Targeted metabolites in axenic Thalassiosira pseudonana culture filtrate, 8 h sampling (positive ion mode)

The diatom Thalassiosira pseudonana was grown axenically for seven days in organic-carbon-free L1+Si medium, and the cell-free filtrate was sampled at the 8 h point. Metabolites were derivatized with benzoyl chloride and quantified against standards by targeted LC-MS/MS in positive ion mode. Thalassiosira species produce chitin fibres, so chitin oligosaccharides can be part of their exudate.

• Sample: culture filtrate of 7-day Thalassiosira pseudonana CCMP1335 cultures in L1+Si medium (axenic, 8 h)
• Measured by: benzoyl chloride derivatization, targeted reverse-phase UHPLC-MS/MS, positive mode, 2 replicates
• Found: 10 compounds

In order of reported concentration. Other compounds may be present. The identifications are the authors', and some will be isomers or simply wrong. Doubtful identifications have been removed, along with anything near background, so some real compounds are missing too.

1. Chitobiose
2. Asparagine
3. Glutamine
4. Chitotriose
5. Guanosine
6. S-Adenosylhomocysteine
7. Inosine
8. Adenine
9. Adenosine
10. Dethiobiotin

The chitin oligomers chitobiose and chitotriose rank among the most abundant compounds alongside the amides asparagine and glutamine. Purine nucleosides and bases (guanosine, inosine, adenine, adenosine) and S-adenosylhomocysteine are also detected at lower levels.